Ceramide, ceramide phosphoethanolamine and phosphatidylcholine species in whole adult male Drosophila melanogaster: Spt-I trans-heterozygous mutant versus Canton-S wild type

Serine palmitoyltransferase (SPT) catalyses the first committed step of sphingolipid synthesis, the condensation of serine with a fatty acyl-CoA. In Drosophila its two subunits are encoded by Spt-I and lace. These flies carry a missense allele of Spt-I (G127E) over a P-element insertion in its 5' UTR, and are compared with wild-type Canton-S flies. Whole adult males were profiled by targeted LC-MS for phosphatidylcholines, ceramides and ceramide phosphoethanolamines (CerPE, the insect counterpart of sphingomyelin), which in flies carry mainly C14 and C16 sphingoid bases.

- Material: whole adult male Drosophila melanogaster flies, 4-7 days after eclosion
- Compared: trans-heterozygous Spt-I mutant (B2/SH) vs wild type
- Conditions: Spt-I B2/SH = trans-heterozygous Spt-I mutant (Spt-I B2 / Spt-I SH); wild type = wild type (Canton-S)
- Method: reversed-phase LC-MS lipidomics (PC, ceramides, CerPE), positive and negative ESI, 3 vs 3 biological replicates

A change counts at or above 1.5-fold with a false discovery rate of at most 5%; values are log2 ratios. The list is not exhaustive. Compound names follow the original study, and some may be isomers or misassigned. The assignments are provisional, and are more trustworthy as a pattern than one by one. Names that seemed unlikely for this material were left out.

Of 44 compounds compared, 3 were higher and 6 lower in “Spt-I B2/SH” than in “wild type”.

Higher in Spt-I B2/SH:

| metabolite | log2 fold change | replicates agreeing |
| --- | --- | --- |
| CerPE 14:1;O2/21:0 | +1.1 | 3/3 |
| CerPE 14:1;O2/20:0 | +0.8 | 3/3 |
| CerPE 14:2;O2/18:0 | +0.7 | 3/3 |

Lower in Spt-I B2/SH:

| metabolite | log2 fold change | replicates agreeing |
| --- | --- | --- |
| Cer 14:1;O2/22:1 | -1.1 | 3/3 |
| CerPE 14:2;O2/20:0(2OH) | -0.9 | 3/3 |
| Cer 14:2;O2/22:1 | -0.9 | 3/3 |
| Cer 14:1;O2/24:1 | -0.8 | 3/3 |
| CerPE 14:2;O2/22:0(2OH) | -0.8 | 3/3 |
| PC 37:1 | -0.6 | 3/3 |

Several ceramides with a C14 sphingoid base and a monounsaturated very-long acyl chain are lower in the mutant, as are some CerPE species with 2-hydroxylated acyl chains. A few non-hydroxylated CerPE species are instead higher. Whole flies were extracted, so these levels mix all tissues and not only the nervous system.